## Diacylglycerol and triacylglycerol changes between day 7 and day 1 of thrombopoietin-driven mouse megakaryocyte differentiation

Mouse bone marrow cells were cultured with thrombopoietin for a week to produce mature megakaryocytes. The day-7 megakaryocyte fraction, enriched on a BSA gradient, was compared with the day-1 fraction. Neutral glycerolipids were measured by positive-mode direct-infusion shotgun mass spectrometry.

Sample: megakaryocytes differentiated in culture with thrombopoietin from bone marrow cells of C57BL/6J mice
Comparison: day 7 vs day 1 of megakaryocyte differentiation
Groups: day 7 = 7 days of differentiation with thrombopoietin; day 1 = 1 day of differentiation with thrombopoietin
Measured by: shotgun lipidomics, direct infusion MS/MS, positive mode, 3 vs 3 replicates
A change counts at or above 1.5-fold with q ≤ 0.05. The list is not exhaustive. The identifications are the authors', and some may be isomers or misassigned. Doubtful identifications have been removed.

Of 26 compounds tested, 17 were higher and none lower in “day 7” than in “day 1”.

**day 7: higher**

| name | fold change | replicates agreeing |
| --- | --- | --- |
| TG 56:5 | 12× | 3/3 |
| TG 48:1 | 12× | 3/3 |
| TG 52:2 | 8.3× | 3/3 |
| TG 54:2 | 8.1× | 3/3 |
| TG 54:3 | 7.4× | 3/3 |
| TG 56:4 | 6.1× | 3/3 |
| DG 16:0_18:1 | 5.9× | 3/3 |
| TG 54:5 | 4.9× | 3/3 |
| TG 50:1 | 4.7× | 3/3 |
| TG 54:4 | 4.7× | 3/3 |
| TG 50:2 | 4.6× | 3/3 |
| DG 18:0_18:1 | 3.8× | 3/3 |
| DG 18:0_18:2 | 3.6× | 3/3 |
| TG 54:6 | 3.4× | 3/3 |
| TG 52:3 | 3.2× | 3/3 |
| TG 52:4 | 2.4× | 3/3 |
| DG 16:0_16:0 | 2× | 3/3 |

Every significant change is an increase, spanning both saturated or monounsaturated triacylglycerols (TG 48:1, TG 52:2) and polyunsaturated ones (TG 56:5, TG 54:5, TG 54:6), along with several diacylglycerols. This points to neutral lipid storage building up over the week in culture, alongside maturation and enrichment of megakaryocytes.